Phospholipid species across mouse megakaryocyte cultures treated with lipid-synthesis inhibitors and in freshly isolated megakaryocytes

Mouse bone marrow cells were cultured for 7 days with thrombopoietin to produce megakaryocytes. Starting on day 1, the cultures received DMSO vehicle, FSG67 or Triacsin C. FSG67 blocks glycerol-3-phosphate acyltransferase, the first step of de novo glycerolipid synthesis, and Triacsin C blocks long-chain acyl-CoA synthetases, which activate fatty acids for incorporation into lipids. Freshly isolated marrow megakaryocytes served as the day-0 baseline, and phospholipids were measured by negative-ion shotgun lipidomics.

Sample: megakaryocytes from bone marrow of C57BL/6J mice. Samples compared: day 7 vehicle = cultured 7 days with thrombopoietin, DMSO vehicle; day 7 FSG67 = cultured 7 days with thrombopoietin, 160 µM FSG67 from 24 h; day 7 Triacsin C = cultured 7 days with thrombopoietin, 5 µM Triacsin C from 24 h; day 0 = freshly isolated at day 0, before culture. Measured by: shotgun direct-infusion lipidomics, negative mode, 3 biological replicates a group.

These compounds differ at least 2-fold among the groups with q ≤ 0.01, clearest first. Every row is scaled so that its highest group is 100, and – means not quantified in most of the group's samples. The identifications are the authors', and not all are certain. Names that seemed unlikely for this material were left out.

| molecule | day 7 vehicle | day 7 FSG67 | day 7 Triacsin C | day 0 |
| --- | --- | --- | --- | --- |
| LPC 18:0 | 18 | 100 | 40 | 5 |
| LPE 18:2 | 6 | 88 | 100 | 64 |
| PA 16:0_16:0 | 7 | 48 | 100 | 18 |
| PE O-18:1_18:2 | 9 | 72 | 100 | 84 |
| PE O-16:1_18:2 | 11 | 66 | 100 | 95 |
| PA 18:1_18:1 | 100 | 84 | 57 | 13 |
| PE 18:1_18:1 | 100 | 15 | 17 | 16 |
| PA 16:0_18:2 | 13 | 100 | 66 | 38 |
| LPA 18:0 | 21 | 35 | 100 | 7 |
| LPA 16:0 | 22 | 36 | 100 | 8 |
| PA 16:0_18:1 | 31 | 100 | 90 | 18 |
| PE O-16:1_22:6 | 100 | 25 | 21 | 44 |
| CL 72:8 | 9 | 56 | 98 | 100 |
| CL 72:7 | 32 | 48 | 100 | 12 |
| PC 18:0_20:3 | 100 | 94 | 96 | 25 |
| PC 18:1_18:1 | 100 | 47 | 42 | 27 |
| PE O-16:1_20:4 | 100 | 30 | 25 | 48 |
| PC 18:0_22:6 | 70 | 100 | 67 | 20 |
| PI 18:0_18:2 | 24 | 63 | 100 | 89 |
| PE O-18:0/20:4 | 42 | 21 | 60 | 100 |
| PG 16:0_18:1 | 100 | 20 | 25 | 44 |
| PS 18:0_18:2 | 25 | 67 | 100 | 96 |
| PE O-16:1_22:5 | 100 | 32 | 30 | 36 |
| PE 18:0_20:4 | 100 | 34 | 41 | 72 |
| PS 18:0_18:1 | 100 | 38 | 54 | 33 |
| PE 18:0_18:1 | 100 | 56 | 59 | 33 |
| PI 16:0_20:3 | 100 | 32 | 31 | 28 |
| PE 16:0_18:1 | 100 | 46 | 38 | 36 |
| PE 18:0_18:2 | 33 | 61 | 100 | 93 |
| PE O-16:1_22:4 | 100 | 37 | 33 | 52 |
| PS 18:0_22:4 | 100 | 33 | 42 | 48 |
| PE O-18:1_22:6 | 100 | 32 | 27 | 45 |
| PE 16:0_20:4 | 100 | 42 | 34 | 82 |
| PC 18:0_20:4 | 68 | 100 | 58 | 35 |
| PI 16:0_18:2 | 18 | 44 | 100 | 50 |
| PE 18:0_22:4 | 100 | 47 | 40 | 58 |
| LPC 16:0 | 63 | 100 | 35 | 35 |
| PI 18:0_22:4 | 62 | 40 | 100 | 49 |
| PE 18:1_20:4 | 95 | 44 | 44 | 100 |
| PA 18:1_20:4 | 41 | 100 | 57 | 34 |
| PA 18:1_18:2 | 34 | 100 | 66 | 37 |
| PI 16:0_18:1 | 47 | 81 | 100 | 42 |
| PE O-16:1/18:1 | 46 | 66 | 100 | 67 |
| LPE 18:1 | 34 | 66 | 100 | 31 |
| PE 18:2_20:4 | 34 | 32 | 49 | 100 |
| LPE 18:0 | 100 | 98 | 59 | 37 |
| LPG 18:0 | 100 | 42 | 34 | 34 |
| PI 16:0_20:4 | 49 | 55 | 50 | 100 |

Linoleate (18:2)-containing species such as LPE 18:2, PE O-18:1_18:2, PE O-16:1_18:2 and PS 18:0_18:2 are lowest in the vehicle cultures and high in the other three groups. PE 18:1_18:1 and several polyunsaturated ether-PE species peak in the vehicle group, while LPA 16:0 and LPA 18:0 are highest with Triacsin C. Both inhibitors impair megakaryocyte maturation, so treated cultures likely hold fewer mature cells, and part of any difference may reflect that shift.